## His-Tyr

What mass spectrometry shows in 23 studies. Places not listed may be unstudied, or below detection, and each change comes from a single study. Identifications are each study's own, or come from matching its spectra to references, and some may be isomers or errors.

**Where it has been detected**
feces (Mus musculus) | 3 studies
feces (Homo sapiens) | 2 studies
salivary gland (Aedes aegypti) | 1 study
whole larva (Bombyx mori) | 1 study
cultured cells (Chromochloris zofingiensis) | 1 study
intestine (Ctenopharyngodon idella) | 1 study
cecal contents (Gallus gallus) | 1 study
jejunal contents (Gallus gallus) | 1 study
AGS cells (Homo sapiens) | 1 study
colon (Homo sapiens) | 1 study
left atrial appendage (Homo sapiens) | 1 study
feces (Mus musculus with Limosilactobacillus fermentum) | 1 study
intestinal contents (Mus musculus) | 1 study
intestine (Mus musculus) | 1 study
liver (Mus musculus) | 1 study
cecal contents (Mus musculus) | 1 study
rhizome (Paris fargesii) | 1 study
rhizome (Paris forrestii) | 1 study
rhizome (Paris polyphylla var. yunnanensis) | 1 study
pod (Phaseolus vulgaris) | 1 study

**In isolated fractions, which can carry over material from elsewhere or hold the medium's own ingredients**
cell suspension culture, soluble fraction (Arabidopsis thaliana) | 1 study
cultured cells, culture medium (Enterococcus faecium) | 1 study
gastric cancer organoids, culture medium (Homo sapiens) | 1 study
cultured cells, culture medium (Lacticaseibacillus rhamnosus) | 1 study
cultured cells, culture medium (Saccharomyces cerevisiae) | 1 study
cultured cells, culture medium (Saccharomyces cerevisiae with Weissella confusa) | 1 study
cultured cells, culture medium (Weissella confusa) | 1 study

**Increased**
conditioned MRS medium of Lacticaseibacillus rhamnosus M2b cultures; uric acid (6400 µmol/L, 48 h) vs MRS medium alone: 9.5x (n=6)